== Lipid species in serum of non-diabetic adult controls from a Pakistani myocardial infarction case-control study ==

Serum was collected from adult controls without cardiovascular disease who were recruited alongside first-time heart attack patients at hospitals in urban Pakistan. This page covers participants recorded as not having diabetes. Lipids were extracted and infused directly into a high-resolution Orbitrap mass spectrometer without chromatography, and species were assigned by accurate mass. Blood was drawn without fasting, so triacylglycerol levels may partly reflect recent meals.

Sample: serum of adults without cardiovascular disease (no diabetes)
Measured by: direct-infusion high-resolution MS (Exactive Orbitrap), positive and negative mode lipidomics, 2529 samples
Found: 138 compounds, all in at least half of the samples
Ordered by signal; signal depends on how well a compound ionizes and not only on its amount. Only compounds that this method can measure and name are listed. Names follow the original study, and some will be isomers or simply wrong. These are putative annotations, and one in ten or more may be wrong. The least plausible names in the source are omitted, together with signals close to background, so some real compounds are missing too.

1. Cholesterol
2. PC 34:2 or PE 37:2 or PA 39:3
3. CE 18:2
4. PC 36:2 or PE 39:2 or PA 41:3
5. PC 36:4 or PE 39:4 or PA 41:5
6. PC 34:1 or PE 37:1 or PA 39:2
7. TG 52:2
8. TG 52:3
9. PC 36:3 or PE 39:3 or PA 41:4
10. LPC 16:0
11. PC 38:4
12. SM 34:1;O2
13. TG 50:2
14. PC 38:6
15. PC 38:5 or PE 41:5 or PA 43:6
16. CE 18:1
17. TG 50:1
18. TG 52:4
19. FA 18:1
20. Palmitic acid
21. TG 54:4
22. TG 54:3
23. Stearic acid
24. CE 20:4
25. PC 38:3 or PE 41:3 or PA 43:4
26. LPC 18:0
27. TG 50:3
28. TG 54:5
29. FA 18:2
30. CE 16:0
31. PC 36:1 or PE 39:1 or PA 41:2
32. PC 40:6
33. SM 42:3
34. TG 52:1
35. TG 48:1
36. LPC 18:2
37. LPC 18:1
38. SM 42:2
39. TG 52:5
40. SM 36:1;O2
41. TG 54:6
42. TG 48:2
43. PI 38:4
44. CE 16:1
45. PC O-38:5
46. PC 34:3 or PE 37:3 or PA 39:4
47. PC 32:1 or PE 35:1 or PA 37:2
48. PC O-36:4
49. SM 34:2;O2
50. PC 32:0 or PE 35:0 or PA 37:1
51. PC 40:5
52. CE 18:3
53. TG 54:2
54. TG 50:0
55. SM 41:1
56. PC 35:2 or PE 38:2 or PA 40:3
57. TG 56:6
58. SM 38:1;O2
59. PC P-36:4
60. TG 50:4
61. TG 48:0
62. CE 18:0
63. SM 41:2
64. TG 56:7
65. SM 34:0;O2
66. SM 36:2;O2
67. PC O-38:4
68. CE 20:3
69. LPC 20:4
70. PC O-34:2
71. PC 33:2 or PE 36:2 or PA 38:3
72. TG 56:5
73. PC 34:0
74. SM 32:1;O2
75. CE 20:5
76. FA 20:4
77. TG 46:1
78. TG 48:3
79. PC O-34:1
80. PI 36:2
81. PC 38:2
82. FA 16:1
83. PC 37:4 or PE 40:4 or PA 42:5
84. PC 35:1 or PE 38:1 or PA 40:2
85. PC 36:0 or PE 39:0 or PA 41:1
86. PC P-36:2
87. PC 35:4 or PE 38:4 or PA 40:5
88. TG 54:7
89. SM 42:1
90. PC 33:1 or PE 36:1 or PA 38:2
91. SM 39:1
92. TG 46:0
93. EPA
94. Myristic acid
95. SM 33:1
96. PC 36:5
97. PC 32:2 or PE 35:2 or PA 37:3
98. LPC 16:1
99. TG 52:6
100. FA 18:3
101. TG 46:2
102. Heptadecanoic acid
103. DG 36:2
104. DG 34:1
105. PC O-32:0
106. LPC 17:0
107. PE 38:5
108. PI 36:4
109. DG 36:3
110. PC 35:3 or PE 38:3 or PA 40:4
111. PI 34:1
112. PC 37:5 or PE 40:5 or PA 42:6
113. PI 34:2
114. PE O-38:6
115. PE 34:1
116. PC O-36:1
117. PC 37:6 or PE 40:6 or PA 42:7
118. DG 34:2
119. Pentadecanoic acid
120. LPC 15:0
121. PE 36:4
122. PI 38:5
123. PI 36:3
124. PE 34:2
125. DG 36:4
126. Cer 40:1;O2
127. Docosahexaenoic acid
128. PC 40:4
129. Cer 18:1;O2/24:0
130. PI 40:6
131. Docosapentaenoic acid
132. Cer 42:2;O2
133. PI 40:5
134. FA 22:4
135. PI 38:6
136. Cer 40:2;O2
137. PE O-38:4
138. Cer 40:0;O2

The top of the list is made up of major circulating lipids: cholesterol, the linoleate-containing species PC 34:2 and CE 18:2, further abundant phosphatidylcholines (PC 36:2, PC 36:4, PC 34:1), and the triacylglycerols TG 52:2 and TG 52:3. Without chromatography, species with the same mass cannot be told apart, which is why many entries list alternative PC, PE or PA assignments. Each lipid class ionizes with its own efficiency, so signal ranks are most meaningful within a class.